6-Phosphogluconic acid

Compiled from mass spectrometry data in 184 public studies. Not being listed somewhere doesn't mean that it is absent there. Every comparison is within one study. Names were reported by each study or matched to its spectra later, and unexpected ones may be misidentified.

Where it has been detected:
liver (Mus musculus)  13 studies
blood (Homo sapiens)  6 studies
bone marrow-derived macrophages (Mus musculus)  4 studies
cultured cells (Escherichia coli)  3 studies
brain (Mus musculus)  3 studies
cultured cells (Schizosaccharomyces pombe)  3 studies
cultured cells (Chlamydomonas reinhardtii)  2 studies
U2OS cells (Homo sapiens)  2 studies
red blood cells (Homo sapiens)  2 studies
gastrocnemius muscle (Mus musculus)  2 studies
liver tumor (Mus musculus)  2 studies
heart (Mus musculus)  2 studies
cerebral cortex (Mus musculus)  2 studies
liver (Oncorhynchus mykiss)  2 studies
cultured cells (Streptococcus pneumoniae)  2 studies
biceps femoris muscle (Sus scrofa)  2 studies
salivary gland (Aedes aegypti)  1 study
skin (Ahaetulla prasina)  1 study
skin (Anas platyrhynchos)  1 study
liver (Aquarana catesbeiana)  1 study
root (Arabidopsis thaliana)  1 study
mycelium (Aspergillus fumigatus)  1 study
cultured cells (Bacillus siamensis)  1 study
colostrum (Bos taurus)  1 study
mammary gland (Bos taurus)  1 study
leaf (Bougainvillea spectabilis)  1 study
milk (Bubalus bubalis)  1 study
leaf (Camelina sativa)  1 study
leaf (Camellia sinensis)  1 study
cultured cells (Candida glabrata)  1 study
ovary (Canis lupus familiaris)  1 study
milk (Capra hircus)  1 study
ovary (Capra hircus)  1 study
uterus (Capra hircus)  1 study
cultured cells (Chaetoceros affinis)  1 study
Vero cells (Chlorocebus aethiops)  1 study
fruit pith (Citrus reticulata)  1 study
cultured cells (Comamonas testosteroni)  1 study
sperm (Crassostrea gigas)  1 study
oocytes (Crassostrea gigas)  1 study
intestinal contents (Cyprinus carpio)  1 study
intestine (Danio rerio)  1 study
mycelium (Diaporthe nobilis with Bacillus velezensis)  1 study
head (Drosophila melanogaster)  1 study
muscle (Drosophila melanogaster)  1 study
intestine (Eleutheronema tetradactylum)  1 study
liver (Eleutheronema tetradactylum)  1 study
cultured cells (Enterococcus faecalis)  1 study
milk (Equus asinus)  1 study
milk (Equus caballus)  1 study
hepatopancreas (Eriocheir sinensis)  1 study
cultured cells (Euglena gracilis)  1 study
trophozoites (Giardia duodenalis)  1 study
trophozoites (Giardia duodenalis with Giardia lamblia virus)  1 study
hypocotyl (Glycine max with Rhizoctonia solani)  1 study
leaf (Glycine soja)  1 study
root (Glycine soja)  1 study
liver (Homo sapiens)  1 study
myometrium (Homo sapiens)  1 study
vaginal secretion (Homo sapiens)  1 study
HCT116 cells (Homo sapiens)  1 study
H1792 cells (Homo sapiens)  1 study
colostrum (Homo sapiens)  1 study
HK-2 cells (Homo sapiens)  1 study
diabetic foot ulcer (Homo sapiens with Staphylococcus aureus)  1 study
AGS cells (Homo sapiens)  1 study
THLE-2 cells (Homo sapiens)  1 study
CD14+ monocytes (Homo sapiens)  1 study
skin fibroblasts (Homo sapiens)  1 study
A549 cells (Homo sapiens)  1 study
A549 cells (Homo sapiens with Alphainfluenzavirus influenzae)  1 study
glioma cells (Homo sapiens)  1 study
kidney (Homo sapiens)  1 study
biliary organoids (Homo sapiens)  1 study
H1975 cells (Homo sapiens)  1 study
bronchial epithelial lining fluid (Homo sapiens)  1 study
Ramos cells (Homo sapiens)  1 study
saliva (Homo sapiens)  1 study
B cells (Homo sapiens)  1 study
B cells (Homo sapiens with Human gammaherpesvirus 4)  1 study
PC-3M cells (Homo sapiens)  1 study
ciPTEC cells (Homo sapiens)  1 study
Calu-3 cells (Homo sapiens)  1 study
skin (Homo sapiens)  1 study
patient-derived xenograft tumor (Homo sapiens with Mus musculus)  1 study
breast tumor (Homo sapiens)  1 study
THP-1 cells (Homo sapiens)  1 study
SCC13 cells (Homo sapiens)  1 study
MCF-7 cells (Homo sapiens)  1 study
HSC-3 cells (Homo sapiens)  1 study
small cell lung cancer cells (Homo sapiens)  1 study
Lu-139 xenograft tumor (Homo sapiens with Mus musculus)  1 study
xenograft tumor (Homo sapiens with Mus musculus)  1 study
glioblastoma xenograft (Homo sapiens with Mus musculus)  1 study
neuroepithelial stem cells (Homo sapiens)  1 study
H9 embryonic stem cells (Homo sapiens)  1 study
ascending aorta (Homo sapiens)  1 study
Panc 10.05 cells (Homo sapiens)  1 study
HepG2 cells (Homo sapiens)  1 study
cultured cells (Komagataella phaffii)  1 study
anterior insular cortex (Macaca fascicularis)  1 study
parietal cortex (Macaca fascicularis)  1 study
primary visual cortex (Macaca fascicularis)  1 study
colon (Macaca fascicularis)  1 study
root (Medicago sativa)  1 study
cultured cells (Microcystis aeruginosa)  1 study
cecal contents (Mus musculus)  1 study
glioblastoma (Mus musculus)  1 study
hippocampus (Mus musculus)  1 study
skin (Mus musculus)  1 study
blood (Mus musculus)  1 study
dorsal skin (Mus musculus)  1 study
C2C12 cells (Mus musculus)  1 study
colon (Mus musculus)  1 study
hepatocellular carcinoma (Mus musculus)  1 study
tumor-associated macrophages (Mus musculus)  1 study
4T1 tumor (Mus musculus)  1 study
kidney (Mus musculus)  1 study
colorectal tumor (Mus musculus)  1 study
feces (Mus musculus)  1 study
lung (Mus musculus)  1 study
NIH-3T3 cells (Mus musculus)  1 study
epididymal white adipose tissue (Mus musculus)  1 study
skeletal muscle (Mus musculus)  1 study
blood serum (Mus musculus)  1 study
visceral white adipose tissue (Mus musculus)  1 study
embryonic stem cells (Mus musculus)  1 study
placenta (Mus musculus)  1 study
Th1 cells (Mus musculus)  1 study
induced renal tubular epithelial cells (Mus musculus)  1 study
mIMCD-3 cells (Mus musculus)  1 study
striatum (Mus musculus)  1 study
quadriceps muscle (Mus musculus)  1 study
bone marrow stromal cells (Mus musculus)  1 study
bone marrow monocytes (Mus musculus)  1 study
testis (Mus musculus)  1 study
leaf (Nicotiana benthamiana)  1 study
cultured cells (Nostoc sp.)  1 study
abdominal aorta (Oryctolagus cuniculus)  1 study
longissimus dorsi muscle (Ovis aries)  1 study
rumen fluid (Ovis aries)  1 study
milk (Ovis aries)  1 study
hepatopancreas (Penaeus vannamei)  1 study
mycelium (Penicillium italicum)  1 study
fruiting body (Pleurotus geesteranus)  1 study
cultured cells (Proteus mirabilis)  1 study
cultured cells (Pseudomonas umsongensis)  1 study
brain (Rattus norvegicus)  1 study
myocardium (Rattus norvegicus)  1 study
liver (Rattus norvegicus)  1 study
NRK-49F cells (Rattus norvegicus)  1 study
cultured cells (Ruegeria pomeroyi)  1 study
cultured cells (Saccharomyces cerevisiae)  1 study
cultured cells (Salmonella enterica)  1 study
liver (Silurus meridionalis)  1 study
leaf (Solanum habrochaites)  1 study
glandular trichome (Solanum habrochaites)  1 study
leaf (Solanum lycopersicum)  1 study
glandular trichome (Solanum lycopersicum)  1 study
cultured cells (Streptomyces virginiae)  1 study
cultured cells (Sulfitobacter sp.)  1 study
liver (Sus scrofa)  1 study
sausage (Sus scrofa)  1 study
cultured cells (Synechococcus sp.)  1 study
larva (Thitarodes xiaojinensis with Ophiocordyceps sinensis)  1 study
fruiting body (Tremella fuciformis)  1 study
bloodstream form (Trypanosoma brucei)  1 study
mycelium (Verticillium dahliae)  1 study
cultured cells (Yarrowia lipolytica)  1 study
compost (microbial community with Agaricus bisporus)  1 study
supragingival dental plaque (microbial community with Homo sapiens)  1 study

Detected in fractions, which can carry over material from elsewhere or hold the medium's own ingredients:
cultured cells, culture medium (Aspergillus fumigatus)  1 study
cultured cells, outer membrane vesicles (Escherichia coli)  1 study
cell lysate, cell extract (Escherichia coli)  1 study
seawater, dissolved metabolites (Gorgonia ventalina)  1 study
red blood cells, erythrocytes (Homo sapiens)  1 study
SNU-368 cells, cytosol (Homo sapiens)  1 study
cultured cells, culture medium (Lacticaseibacillus rhamnosus)  1 study
cultured cells, outer membrane vesicles (Lactococcus lactis)  1 study
cultured cells, culture medium (Limosilactobacillus fermentum)  1 study
seawater, dissolved metabolites (Plexaura homomalla)  1 study
seawater, dissolved metabolites (Porites astreoides)  1 study
seawater, dissolved metabolites (Siderastrea siderea)  1 study
hydrothermal vent fluid, dissolved organic matter (microbial community)  1 study

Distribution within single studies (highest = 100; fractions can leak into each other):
Homo sapiens: red blood cells 100, blood 58, blood plasma 2
Homo sapiens: red blood cells 100, blood 80, blood plasma 1

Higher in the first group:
34 h vs 10 h fasting [whole blood of healthy young human volunteers]: 14x (n=4)
58 h vs 10 h fasting [whole blood of healthy young human volunteers]: 39x (n=4)
34 h vs 10 h fasting [blood plasma of healthy young human volunteers]: 12x (n=4)
58 h vs 10 h fasting [blood plasma of healthy young human volunteers]: 38x (n=4)
postnatal day 56 vs postnatal day 21, vehicle-treated [mid-brain segment including basal ganglia of C57BL/6 mice]: 3.3x (n=6)
6400 µmol/L uric acid (48 h) vs plain MRS medium [conditioned MRS culture medium of Limosilactobacillus fermentum strain M5e grown anaerobically]: 2.1x (n=3)
uric acid (6400 µmol/L, 48 h) vs MRS medium alone [conditioned MRS medium of Lacticaseibacillus rhamnosus M2b cultures]: 2.4x (n=6)
manganese stress vs untreated [Streptococcus pneumoniae D39 cells grown in chemically defined medium]: 2x (n=6)
42 °C vs 37 °C, both on glucose [Escherichia coli K-12 cells grown in shake flasks]: 1.9x (n=3)
Pkm2 knockout (4-hydroxytamoxifen-induced Cre-ER) vs wild type [immortalized mouse embryonic fibroblasts (Pkm2 floxed, Cre-ER)]: 2.8x (n=4)
PRODH knockdown vs scrambled shRNA, primed state [human H9 embryonic stem cells]: 2.2x (n=6)
ccRCC tumour vs adjacent normal kidney [surgically resected human kidney tissue from clear cell renal cell carcinoma patients]: 3x (n=11)
Btg2 knockout vs wild type, both after hepatic ischemia-reperfusion [liver of mice after hepatic ischemia-reperfusion]: 2.8x (n=5)
methylation-defective PKM2 (3RK) vs wild-type PKM2, both re-expressed in PKM2 knockout cells [human MCF-7 breast cancer cells]: 1.7x (n=4)
34 h vs 10 h fasting [red blood cells separated from blood of healthy young human volunteers]: 13x (n=4)
58 h vs 10 h fasting [red blood cells separated from blood of healthy young human volunteers]: 35x (n=4)
barren-tolerant ecotype GS2 vs common ecotype GS1, both under control potassium [roots of wild soybean (Glycine soja) plants]: 1.9x (n=4)
drought-resistant WL168 vs drought-sensitive Ganon 3, both after 7 d drought [roots of alfalfa (Medicago sativa) seedlings]: 2.7x (n=6)
storage at 20 °C for 4 days vs day 0 [preservative-free low-temperature pork sausage in natural porcine casing]: 2.8x (n=6)
storage at 20 °C for 6 days vs day 0 [preservative-free low-temperature pork sausage in natural porcine casing]: 5.7x (n=6)
storage at 20 °C for 8 days vs day 0 [preservative-free low-temperature pork sausage in natural porcine casing]: 23x (n=6)
storage at 20 °C for 10 days vs day 0 [preservative-free low-temperature pork sausage in natural porcine casing]: 34x (n=6)
storage at 20 °C for 12 days vs day 0 [preservative-free low-temperature pork sausage in natural porcine casing]: 24x (n=6)
acute wound edge day 1 vs unwounded skin [skin biopsies from the lower leg of older human adults]: 1.8x (n=13)
acute wound edge day 7 vs unwounded skin [skin biopsies from the lower leg of older human adults]: 1.7x (n=13)
TFAM knockdown vs control [cytosolic fraction of human SNU-368 hepatocellular carcinoma cells]: 1.6x (n=6)
TFAM knockdown vs control [mitochondria isolated from human SNU-368 hepatocellular carcinoma cells]: 5.7x (n=6)
Giardiavirus-infected vs GLV-free WB trophozoites [Giardia duodenalis trophozoites]: 7.2x (n=3)

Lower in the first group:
thoracic aortic aneurysm vs non-diseased aorta [surgically resected human ascending aorta tissue]: 2.1x (n=21)
OXPA (0.85 µM, 5 h) vs DMSO vehicle [cultured bloodstream-form Trypanosoma brucei brucei]: 2.2x (n=4)
Faecalibacterium prausnitzii plus Peptostreptococcus stomatis vs no bacterial intervention [colorectal tumours of AOM/DSS-treated female C57BL/6J mice]: 2x (n=3)
14-day nutrient starvation vs 24 h growth, vip1-1 mutant [Chlamydomonas reinhardtii cells]: 2x (n=5)
vip1-1 mutant vs wild type, both after 14-day nutrient starvation [Chlamydomonas reinhardtii cells]: 2.3x (n=5)
pvdA deletion vs wild type, both grown with 2.0 mg/L cadmium [cells of Pseudomonas umsongensis strain CR14]: 4.1x (n=6)
Sphingomonas paucimobilis-conditioned vs uninoculated LB medium [LB broth culture supernatant for Sphingomonas paucimobilis]: 1.5x (n=3)
phosphorus stress vs nutrient replete [cultured cells of the diatom Chaetoceros affinis CCMP159]: 9.2x (n=3)
RPMI + galactose vs RPMI + glucose [cells of Streptococcus pneumoniae blood isolate 180/15 (serotype 3)]: 5.5x (n=6)
spxB mutant vs wild type [Streptococcus pneumoniae D39 cells grown in chemically defined medium]: 130x (n=6)
spxB lctO double mutant vs wild type [Streptococcus pneumoniae D39 cells grown in chemically defined medium]: 110x (n=6)
fumarate vs glucose as carbon source [Escherichia coli K-12 cells grown in shake flasks]: 6.7x (n=3)
succinate vs glucose as carbon source [Escherichia coli K-12 cells grown in shake flasks]: 4.2x (n=3)
stationary phase (1 d) vs exponential phase, on glucose [Escherichia coli K-12 cells grown in shake flasks]: 2.6x (n=3)
GNE-617 vs untreated, both on normal diet [subcutaneous xenograft tumors of human Lu-139 small cell lung cancer cells in NOG mice]: 2x (n=4)
KMT9α siRNA knockdown vs control siRNA (72 h) [human PC-3M prostate cancer cells]: 7.7x (n=6)
amphotericin B-resistant line D vs parental wild type [cultured Leishmania mexicana M379 promastigotes]: 1.8x (n=4)
GNE-617 (collected day 4) vs no inhibitor, both on niacin-free diet [Lu-139 small cell lung carcinoma xenograft tumours grown subcutaneously in NOG mice]: 2x (n=5)
GNE-617 (collected day 7) vs no inhibitor, both on niacin-free diet [Lu-139 small cell lung carcinoma xenograft tumours grown subcutaneously in NOG mice]: 2.6x (n=5)

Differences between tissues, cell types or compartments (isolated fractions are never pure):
plasma vs whole blood [Homo sapiens]: 70x lower (n=4)
liver vs dorsal skin, both after ethanol alone [Mus musculus]: 1.7x higher (n=3)
red blood cells vs plasma [Homo sapiens]: 22x higher (n=3)
red blood cell fraction vs plasma [Homo sapiens]: 140x higher (n=4)